# Metabolite changes between 15 h and 27 h of imbibition in Arabidopsis thaliana Cape Verde Islands seeds

Seeds of the Cape Verde Islands (Cvi) accession, a strongly dormant accession, were used here after dormancy had been released. They were imbibed on water at 25 °C under continuous light and sampled at 15 h and 27 h. Silylated seed extracts were profiled by GC-MS, with peak areas normalised to an internal standard and to dry weight.

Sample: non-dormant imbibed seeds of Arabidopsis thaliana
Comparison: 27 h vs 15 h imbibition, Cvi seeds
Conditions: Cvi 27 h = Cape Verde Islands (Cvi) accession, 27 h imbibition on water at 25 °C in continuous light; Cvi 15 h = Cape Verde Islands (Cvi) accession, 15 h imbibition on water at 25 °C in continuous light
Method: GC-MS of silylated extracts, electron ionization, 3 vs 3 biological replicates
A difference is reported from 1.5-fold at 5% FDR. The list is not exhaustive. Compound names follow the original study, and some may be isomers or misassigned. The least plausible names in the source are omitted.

Of 57 compounds compared, 5 were higher and 1 lower in “Cvi 27 h” than in “Cvi 15 h”.

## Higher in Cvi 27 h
Asparagine: 8.1×, 3/3 agree; Trehalose: 3×, 3/3 agree; Tryptophan: 2.7×, 3/3 agree; 2-Oxoglutaric acid: 2.2×, 3/3 agree; Sinapic acid: 1.9×, 3/3 agree.

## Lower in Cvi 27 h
Alanine: 1.9×, 3/3 agree.

A handful of metabolites pass the significance test over this interval. Asparagine, a major nitrogen transport form, shows the largest rise, together with trehalose, tryptophan, 2-oxoglutarate and sinapic acid, while alanine falls.